Ser-Pro

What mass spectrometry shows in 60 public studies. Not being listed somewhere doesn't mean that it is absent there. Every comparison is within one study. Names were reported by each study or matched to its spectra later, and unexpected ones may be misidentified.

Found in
- feces (Mus musculus) | 13 studies
- feces (Homo sapiens) | 9 studies
- cecal contents (Mus musculus) | 3 studies
- rumen fluid (Capra hircus) | 2 studies
- saliva (Homo sapiens) | 2 studies
- colon contents (Mus musculus) | 2 studies
- intestinal contents (Acrossocheilus fasciatus) | 1 study
- salivary gland (Aedes aegypti) | 1 study
- cultured cells (Alexandrium pacificum) | 1 study
- whole body (Anopheles coluzzii with Plasmodium falciparum) | 1 study
- hemolymph (Apis mellifera) | 1 study
- whole larva (Bombyx mori) | 1 study
- rumen fluid (Bos grunniens) | 1 study
- jejunal contents (Bos taurus) | 1 study
- feces (Bos taurus) | 1 study
- seed (Chenopodium album) | 1 study
- seed (Chenopodium formosanum) | 1 study
- seed (Chenopodium quinoa) | 1 study
- intestinal contents (Cyprinus carpio) | 1 study
- head (Drosophila melanogaster) | 1 study
- cecal contents (Gallus gallus) | 1 study
- cecum (Gallus gallus) | 1 study
- vagina (Homo sapiens) | 1 study
- cultured cells (Komagataella phaffii) | 1 study
- leaf (Lotus corniculatus) | 1 study
- fine root (Lotus corniculatus) | 1 study
- blood serum (Mus musculus) | 1 study
- blood plasma (Mus musculus) | 1 study
- colonic contents (Mus musculus) | 1 study
- longissimus dorsi muscle (Oryctolagus cuniculus) | 1 study
- longissimus dorsi muscle (Ovis aries) | 1 study
- gill (Penaeus vannamei) | 1 study
- fermented vegetable (microbial community with Brassica napus with Allium chrysanthum) | 1 study

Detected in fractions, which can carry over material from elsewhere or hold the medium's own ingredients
- cell suspension culture, soluble fraction (Arabidopsis thaliana) | 1 study
- cultured cells, culture medium (Enterococcus faecium) | 1 study
- cultured cells, culture medium (Lacticaseibacillus rhamnosus) | 1 study
- cultured cells, outer membrane vesicles (Lactococcus lactis) | 1 study
- cultured cells, culture medium (Limosilactobacillus fermentum) | 1 study
- cultured cells, extracellular vesicles (Shewanella oneidensis) | 1 study

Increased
- Hypsizygus marmoreus vs none, both on a high-fat diet — feces of mice — 2.8x (n=5)
- fermentation day 5 vs day 0 — Huang Suan fermented vegetable made from young rapeseed pods and Allium chrysanthum — 5x (n=3)
- fermentation day 10 vs day 0 — Huang Suan fermented vegetable made from young rapeseed pods and Allium chrysanthum — 4.4x (n=3)
- fermentation day 15 vs day 0 — Huang Suan fermented vegetable made from young rapeseed pods and Allium chrysanthum — 3.5x (n=3)
- fermentation day 20 vs day 0 — Huang Suan fermented vegetable made from young rapeseed pods and Allium chrysanthum — 4.4x (n=3)

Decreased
- DSS-induced colitis vs healthy — feces of mice — 1.8x (n=9)

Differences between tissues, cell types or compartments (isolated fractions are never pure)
- leaf vs fine root — Lotus corniculatus — 3.4x higher (n=22)